Lipid species detected in human vastus lateralis muscle biopsies by normal-phase LC-MS (negative mode)

Needle biopsies of the vastus lateralis thigh muscle were taken from young adults and from normally active, exercise-trained and physically impaired older adults. Biopsies were taken after an overnight fast, both before and immediately after one hour of moderate cycling. Freeze-dried tissue was extracted and lipids separated by class on a normal-phase column before mass spectrometry in negative ion mode. This list gives the lipid species identified across all biopsies, without amounts.

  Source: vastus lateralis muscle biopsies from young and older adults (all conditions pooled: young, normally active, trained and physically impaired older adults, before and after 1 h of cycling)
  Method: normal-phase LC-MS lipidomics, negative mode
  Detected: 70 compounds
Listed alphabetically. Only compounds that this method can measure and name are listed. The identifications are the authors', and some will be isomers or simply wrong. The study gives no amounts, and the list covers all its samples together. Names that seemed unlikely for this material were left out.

  BMP 32:0
  BMP 34:1
  BMP 34:2
  BMP 36:1
  BMP 36:2
  BMP 36:4
  BMP 38:4
  BMP 38:6
  CL 70:7
  CL 72:6
  CL 72:7
  CL 72:8
  CL 72:9
  LPE 16:0
  LPE 16:1
  LPE 18:0
  LPE 18:1
  LPE 18:2
  LPE 20:4
  LPE 22:6
  LPE O-18:1 or LPE P-18:1
  LPI 16:0
  LPI 18:0
  LPI 18:1
  LPI 18:2
  LPI 20:4
  PA 34:1
  PA 34:2
  PA 36:1
  PA 36:2
  PA 38:4
  PE 34:1
  PE 34:2
  PE 36:1
  PE 36:2
  PE 36:3
  PE 36:4
  PE 38:2
  PE 38:3
  PE 38:4
  PE 38:5
  PE 40:5
  PE 40:6
  PE 40:7
  PE O-34:1 or PE P-34:1
  PE O-34:2 or PE P-34:2
  PE O-36:2 or PE P-36:2
  PE O-36:3 or PE P-36:3
  PE O-36:4 or PE P-36:4
  PE O-36:5 or PE P-36:5
  PE O-38:4 or PE P-38:4
  PE O-38:5 or PE P-38:5
  PE O-38:6 or PE P-38:6
  PE O-38:7 or PE P-38:7
  PE O-40:5 or PE P-40:5
  PE O-40:6 or PE P-40:6
  PE O-40:7 or PE P-40:7
  PG 34:2
  PG 36:1
  PI 34:2
  PI 36:1
  PI 36:2
  PI 36:3
  PI 36:4
  PI 38:3
  PI 38:4
  PI 38:5
  PI 38:6
  PI 40:5
  PI 40:6

Several cardiolipins are listed; these sit almost entirely in the inner mitochondrial membrane. Bis(monoacylglycero)phosphate species, which mark late endosomes and lysosomes, and a series of ether-linked PE are also present, though the plasmalogen (P-) and alkyl ether (O-) forms are not told apart here. BMP and PG of the same composition share a mass, so these names rely on chromatographic separation.